**Serum metabolite levels across culture-negative, carbapenem-susceptible and carbapenem-resistant Klebsiella pneumoniae sepsis in adults**

Serum was collected at sepsis diagnosis from three groups of adult patients: sepsis with negative cultures, sepsis with carbapenem-susceptible Klebsiella pneumoniae, and sepsis with carbapenem-resistant K. pneumoniae. Carbapenems are last-line beta-lactam antibiotics, and resistance in K. pneumoniae usually comes from carbapenemase enzymes. Patients in the two Klebsiella groups had stayed in intensive care for at least 48 hours and acquired the infection after admission. Metabolites were measured by widely targeted LC-MS/MS in positive and negative ion modes.

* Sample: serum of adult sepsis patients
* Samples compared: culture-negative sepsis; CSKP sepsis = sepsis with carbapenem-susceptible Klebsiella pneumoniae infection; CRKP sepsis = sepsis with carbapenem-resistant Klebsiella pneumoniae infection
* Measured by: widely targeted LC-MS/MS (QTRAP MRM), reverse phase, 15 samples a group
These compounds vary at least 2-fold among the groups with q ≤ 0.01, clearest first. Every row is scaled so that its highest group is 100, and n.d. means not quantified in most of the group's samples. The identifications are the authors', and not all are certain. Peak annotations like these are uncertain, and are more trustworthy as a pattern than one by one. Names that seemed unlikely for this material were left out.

* Indoxyl sulfate [culture-negative sepsis = 4, CSKP sepsis = 100, CRKP sepsis = 14]
* LPA 16:0 [culture-negative sepsis = 100, CSKP sepsis = 27, CRKP sepsis = 38]
* CAR 18:0 [culture-negative sepsis = 100, CSKP sepsis = 30, CRKP sepsis = 44]
* CAR 16:0 [culture-negative sepsis = 100, CSKP sepsis = 40, CRKP sepsis = 48]
* Azelaic acid [culture-negative sepsis = 100, CSKP sepsis = 15, CRKP sepsis = 39]
* LPC O-16:1 [culture-negative sepsis = 100, CSKP sepsis = 29, CRKP sepsis = 35]
* LPC 22:6 [culture-negative sepsis = 100, CSKP sepsis = 32, CRKP sepsis = 34]
* N-Lactoyl-phenylalanine [culture-negative sepsis = 31, CSKP sepsis = 97, CRKP sepsis = 100]
* Nicotinamide [culture-negative sepsis = 100, CSKP sepsis = 51, CRKP sepsis = 34]
* 4-Hydroxyphenylacetic acid [culture-negative sepsis = 38, CSKP sepsis = 100, CRKP sepsis = 27]
* LPC 17:0 [culture-negative sepsis = 100, CSKP sepsis = 38, CRKP sepsis = 46]
* LPC O-18:0 [culture-negative sepsis = 100, CSKP sepsis = 29, CRKP sepsis = 39]
* Serine [culture-negative sepsis = 100, CSKP sepsis = 38, CRKP sepsis = 74]
* CAR 18:2 [culture-negative sepsis = 100, CSKP sepsis = 51, CRKP sepsis = 43]
* N-Acetylthreonine [culture-negative sepsis = 36, CSKP sepsis = 100, CRKP sepsis = 57]
* Pentadecanoic acid [culture-negative sepsis = 61, CSKP sepsis = 30, CRKP sepsis = 100]
* LPE 16:0 [culture-negative sepsis = 100, CSKP sepsis = 41, CRKP sepsis = 84]
* LPC O-16:0 [culture-negative sepsis = 100, CSKP sepsis = 39, CRKP sepsis = 48]
* Imidazoleacetic acid [culture-negative sepsis = 100, CSKP sepsis = 55, CRKP sepsis = 40]
* Glycerophosphocholine [culture-negative sepsis = 100, CSKP sepsis = 36, CRKP sepsis = 58]
* Taurine [culture-negative sepsis = 100, CSKP sepsis = 53, CRKP sepsis = 44]
* Pseudouridine [culture-negative sepsis = 48, CSKP sepsis = 100, CRKP sepsis = 74]

Most of the varying rows are highest in culture-negative sepsis. These include lysophosphatidylcholines (ether-linked species among them), long-chain acylcarnitines, taurine and nicotinamide. Indoxyl sulfate, a gut-derived uremic solute, is highest in the susceptible-infection group. Because the Klebsiella patients had all spent at least 48 hours in intensive care, differences may reflect severity, kidney function and treatment as well as the pathogen.